Metabolites in extracellular vesicles isolated from human stool (negative ion mode)

Extracellular vesicles released by gut bacteria were isolated from fresh stool of healthy adult donors by filtration and ultracentrifugation, then extracted with cold methanol. The extracts were profiled by untargeted nano-liquid chromatography–tandem mass spectrometry in negative ion mode, and compounds were annotated by spectral library matching. Bacterial vesicles, including outer membrane vesicles from Gram-negative species, carry small molecules that may reach host cells.

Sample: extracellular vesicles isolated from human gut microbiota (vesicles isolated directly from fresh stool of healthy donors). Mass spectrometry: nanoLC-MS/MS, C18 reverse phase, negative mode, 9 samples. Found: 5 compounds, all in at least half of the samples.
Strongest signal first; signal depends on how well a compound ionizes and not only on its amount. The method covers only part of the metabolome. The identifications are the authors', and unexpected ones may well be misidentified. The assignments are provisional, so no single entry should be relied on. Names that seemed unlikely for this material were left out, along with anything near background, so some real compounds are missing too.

rank,name
1,Glutaric acid
2,Citric acid
3,Malic acid
4,Histidine
5,3-Hydroxymyristic acid

Organic acids (glutaric, citric and malic acid) give the strongest signals, alongside histidine. 3-Hydroxymyristic acid is a characteristic fatty acid of lipid A in Gram-negative outer membranes, which fits vesicles shed by such bacteria. Vesicle pellets from stool can also carry co-sedimented non-vesicular material, so not every compound is necessarily inside vesicles.